# Plasma lipids in adults hospitalized with COVID-19 compared with healthy controls

EDTA plasma was taken from adults at hospital admission for laboratory-confirmed COVID-19, and from healthy age- and sex-matched adults enrolled during the same period. Lipids and acylcarnitines were measured with a targeted direct flow injection tandem mass spectrometry panel calibrated with isotope-labelled standards.

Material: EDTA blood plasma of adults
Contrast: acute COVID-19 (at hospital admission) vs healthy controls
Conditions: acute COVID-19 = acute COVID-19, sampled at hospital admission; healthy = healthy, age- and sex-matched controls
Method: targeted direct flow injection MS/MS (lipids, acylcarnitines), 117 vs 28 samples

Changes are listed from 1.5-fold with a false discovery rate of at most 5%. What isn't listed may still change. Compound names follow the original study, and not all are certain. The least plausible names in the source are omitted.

Of 344 compounds compared, 37 were higher and 26 lower in “acute COVID-19” than in “healthy”.

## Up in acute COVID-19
TG 18:0_36:1: 2.2x, 97/114 agree; TG 18:1_36:2: 2.1x, 105/117 agree; TG 18:1_34:1: 1.9x, 101/117 agree; TG 22:6_32:0: 1.8x, 94/117 agree; TG 20:0_32:3: 1.8x, 101/117 agree; TG 18:1_36:3: 1.8x, 97/117 agree; TG 18:2_36:2: 1.8x, 96/117 agree; TG 18:0_36:2: 1.8x, 95/116 agree.
TG 18:2_36:3: 1.8x, 91/117 agree; CAR 4:0: 1.8x, 98/117 agree; TG 20:4_32:0: 1.8x, 95/117 agree; TG 18:2_36:4: 1.8x, 87/117 agree; TG 18:2_36:1: 1.8x, 99/117 agree; TG 18:1_36:1: 1.7x, 90/117 agree; TG 16:0_36:2: 1.7x, 101/117 agree; TG 18:2_36:0: 1.7x, 91/117 agree.
TG 20:4_36:2: 1.7x, 98/117 agree; TG 20:4_34:1: 1.7x, 97/117 agree; TG 18:1_34:2: 1.7x, 99/117 agree; TG 18:1_36:4: 1.7x, 86/117 agree; TG 18:0_38:6: 1.7x, 90/117 agree; TG 18:2_38:5: 1.6x, 93/117 agree; TG 18:2_34:1: 1.6x, 98/117 agree; TG 18:0_34:2: 1.6x, 94/117 agree.
TG 20:4_34:2: 1.6x, 94/117 agree; TG 18:2_38:4: 1.6x, 93/117 agree; TG 18:1_32:0: 1.6x, 98/117 agree; TG 22:6_34:2: 1.6x, 89/117 agree; TG 18:2_34:0: 1.6x, 99/117 agree; TG 16:0_36:3: 1.6x, 93/117 agree; TG 18:2_32:0: 1.6x, 95/117 agree; TG 22:4_34:2: 1.6x, 97/117 agree.
TG 18:1_36:0: 1.6x, 77/110 agree; TG 18:0_36:3: 1.6x, 90/117 agree; Propionic acid: 1.6x, 101/115 agree; TG 20:4_36:3: 1.5x, 90/117 agree; TG 18:2_34:2: 1.5x, 93/117 agree.

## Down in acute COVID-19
CE 14:1: 2.3x, 92/114 agree; PC O-34:3: 2.3x, 111/117 agree; TG 18:2_28:0: 2.2x, 90/116 agree; TG 18:0_30:1: 2.1x, 84/116 agree; LPC 18:2: 2.1x, 108/117 agree; TG 18:1_26:0: 2x, 86/112 agree; CE 14:0: 2x, 105/117 agree; PC 34:4: 1.9x, 103/117 agree; TG 18:1_30:1: 1.9x, 92/117 agree; TG 18:2_30:1: 1.8x, 88/117 agree; CE 17:0: 1.8x, 104/117 agree; PC O-36:5: 1.8x, 109/117 agree; TG 18:1_30:2: 1.8x, 92/117 agree; TG 16:0_32:3: 1.8x, 88/116 agree; TG 18:3_30:0: 1.8x, 87/117 agree; PC 36:5: 1.7x, 102/117 agree; PC 36:6: 1.7x, 102/117 agree; LPC 14:0: 1.6x, 97/117 agree; PC O-36:3: 1.6x, 108/117 agree; CE 20:5: 1.6x, 86/115 agree; PC O-34:2: 1.6x, 105/117 agree; CAR 12:0: 1.6x, 102/117 agree; PC O-38:6: 1.6x, 106/117 agree; PC 36:3: 1.5x, 104/117 agree; PC 42:6: 1.5x, 103/117 agree; CE 18:3: 1.5x, 104/117 agree.

Long-chain triacylglycerols of about 50 to 56 total carbons, such as TG 18:0_36:1 and TG 18:1_36:2, are higher at admission, whereas two lysophosphatidylcholines (LPC 18:2, LPC 14:0), several cholesteryl esters and ether-linked phosphatidylcholines are lower. Lower lysophosphatidylcholines and cholesteryl esters are features of the systemic inflammatory response, but hospitalized patients also differ from controls in nutrition and treatment, which can shape these lipids.